Distribution of metabolites across five parts of the ripe yellow pepper (Capsicum annuum) fruit

Ripe pepper fruits, with the peel fully yellow, were divided into five parts: pericarp (fruit wall), seeds, placenta (the seed-bearing inner tissue where capsaicinoids are made), calyx (green sepals) and stalk. Each part was extracted in methanol, acetonitrile and water and profiled by untargeted reverse-phase UPLC-QTOF mass spectrometry in negative ion mode.

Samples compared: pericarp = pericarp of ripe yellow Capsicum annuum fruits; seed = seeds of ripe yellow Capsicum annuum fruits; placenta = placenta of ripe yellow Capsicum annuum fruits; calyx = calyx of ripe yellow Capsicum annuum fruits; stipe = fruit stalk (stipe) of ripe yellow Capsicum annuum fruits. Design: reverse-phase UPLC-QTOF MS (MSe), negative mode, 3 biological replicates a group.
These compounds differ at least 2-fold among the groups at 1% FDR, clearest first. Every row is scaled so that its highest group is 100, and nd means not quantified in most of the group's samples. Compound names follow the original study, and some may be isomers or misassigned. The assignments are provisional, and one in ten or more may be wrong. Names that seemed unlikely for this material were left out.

Traumatic acid: pericarp = 4, seed = <1, placenta = 100, calyx = 9, stipe = 7; Ala-Glu: pericarp = 100, seed = 8, placenta = 12, calyx = 7, stipe = <1; Ferulic acid: pericarp = 3, seed = 100, placenta = 11, calyx = 20, stipe = 17; LPE 18:1: pericarp = 3, seed = 100, placenta = 2, calyx = 4, stipe = 5; 9,12,13-TriHOME: pericarp = 3, seed = 25, placenta = 15, calyx = 78, stipe = 100; Threonine: pericarp = 100, seed = 3, placenta = 51, calyx = 4, stipe = 3; LPC 18:2: pericarp = 4, seed = 100, placenta = 11, calyx = 5, stipe = 9; Abscisic acid glucose ester: pericarp = 100, seed = 7, placenta = 42, calyx = 10, stipe = 6; Malic acid: pericarp = 7, seed = 37, placenta = 11, calyx = 55, stipe = 100; Mannose 6-phosphate: pericarp = 74, seed = 100, placenta = 20, calyx = 18, stipe = 6.
Tryptophan: pericarp = 12, seed = 27, placenta = 100, calyx = <1, stipe = 4; Astragalin: pericarp = 99, seed = 19, placenta = 5, calyx = 100, stipe = 77; LPC 18:0: pericarp = 9, seed = 100, placenta = 16, calyx = 8, stipe = 13; Protocatechuic acid: pericarp = 8, seed = 74, placenta = 11, calyx = 23, stipe = 100; UDP-galactose: pericarp = 100, seed = 9, placenta = 19, calyx = 15, stipe = 12; Isocitric acid: pericarp = 44, seed = 10, placenta = 33, calyx = 30, stipe = 100; Quinic acid: pericarp = 100, seed = 6, placenta = 40, calyx = 26, stipe = 31; Tyrosine: pericarp = 24, seed = 34, placenta = 100, calyx = 6, stipe = 5; 9-HODE: pericarp = 10, seed = 100, placenta = 54, calyx = 87, stipe = 71; GMP: pericarp = 14, seed = 9, placenta = 12, calyx = 100, stipe = 58.
Glyceric acid: pericarp = 11, seed = 100, placenta = 19, calyx = 17, stipe = 18; Palmitic acid: pericarp = 29, seed = 100, placenta = 18, calyx = 18, stipe = 29; 12,13-DiHOME: pericarp = 38, seed = 26, placenta = 100, calyx = 13, stipe = 17; Leu-Phe: pericarp = 100, seed = 16, placenta = 83, calyx = 25, stipe = 56; Leu-Gln: pericarp = 33, seed = 11, placenta = 46, calyx = 20, stipe = 100; Guanosine: pericarp = 15, seed = 35, placenta = 44, calyx = 73, stipe = 100; LPG 16:0: pericarp = 49, seed = 63, placenta = 24, calyx = 66, stipe = 100; Ribose: pericarp = 44, seed = 24, placenta = 31, calyx = 100, stipe = 23; Adenine: pericarp = 53, seed = 31, placenta = 59, calyx = 100, stipe = 95; LPE 16:0: pericarp = 65, seed = 100, placenta = 68, calyx = 33, stipe = 87.
UMP: pericarp = 72, seed = 47, placenta = 27, calyx = 100, stipe = 45; Glutathione: pericarp = 100, seed = 96, placenta = 72, calyx = 61, stipe = 46; Phe-Tyr: pericarp = 76, seed = 60, placenta = 49, calyx = 90, stipe = 100.

Lysophospholipids such as LPE 18:1, LPC 18:2 and LPC 18:0 peak in the seeds, which store oil. The pericarp leads for quinic acid, threonine, UDP-galactose and abscisic acid glucose ester, while tryptophan, tyrosine and traumatic acid peak in the placenta. The two green organs, calyx and stalk, share high 9,12,13-TriHOME; astragalin is high in both but equally high in the pericarp.